**TG 58:7**

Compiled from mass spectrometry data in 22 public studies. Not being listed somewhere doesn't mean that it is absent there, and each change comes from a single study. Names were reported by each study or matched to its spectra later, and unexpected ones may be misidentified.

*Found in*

blood plasma (Homo sapiens); 4 studies
seed (Chenopodium album); 1 study
seed (Chenopodium formosanum); 1 study
seed (Chenopodium quinoa); 1 study
blood plasma (Gadus morhua); 1 study
blood (Homo sapiens); 1 study
breast cancer cell lines (Homo sapiens); 1 study
neuroblastoma PDX-derived organoid cells (Homo sapiens); 1 study
breast milk (Homo sapiens); 1 study
SH-SY5Y cells (Homo sapiens); 1 study
esophageal squamous cell carcinoma cells (Homo sapiens); 1 study
OVCAR-8 cells (Homo sapiens); 1 study
monocyte-derived macrophages (Homo sapiens with Mycobacterium tuberculosis); 1 study
gastrocnemius muscle (Mus musculus); 1 study
C2C12 cells (Mus musculus); 1 study
blood plasma (Mus musculus); 1 study
brown adipose tissue (Mus musculus); 1 study
ovary (Mytilus edulis); 1 study
testis (Mytilus edulis); 1 study
leaf (Solanum lycopersicum); 1 study
fruit pericarp (Solanum lycopersicum); 1 study
ocean water column (microbial community); 1 study

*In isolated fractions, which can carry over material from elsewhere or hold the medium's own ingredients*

liver, microsomes (Gadus morhua); 1 study

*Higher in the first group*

mouse C2C12 cells | brown adipocyte-like differentiation (96 h) vs undifferentiated, wild type | 3× (n=3)
megakaryocytes from bone marrow of C57BL/6J mice | day 7 thrombopoietin culture vs freshly isolated day 0 | 14× (n=3)

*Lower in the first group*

SV40 large T-immortalized mouse embryonic fibroblasts | A769662 (8 h) vs DMSO | 4.5× (n=3)
SV40 large T-immortalized mouse embryonic fibroblasts | A769662 plus erastin vs erastin alone (8 h) | 3× (n=3)
SV40 large T-immortalized mouse embryonic fibroblasts | TOFA (8 h) vs DMSO | 2.3× (n=3)
SV40 large T-immortalized mouse embryonic fibroblasts | TOFA plus erastin vs erastin alone (8 h) | 2.6× (n=3)

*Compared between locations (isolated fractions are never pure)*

Mytilus edulis | ovary vs testis | 1.9× higher (n=43)